**2-Acetolactic acid**

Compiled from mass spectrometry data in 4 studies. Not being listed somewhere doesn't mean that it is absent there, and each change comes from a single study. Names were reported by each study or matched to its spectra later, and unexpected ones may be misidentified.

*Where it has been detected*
cultured cells (Staphylococcus aureus); 2 studies
cultured cells (Bacteria); 1 study
cultured cells (Saccharomyces cerevisiae); 1 study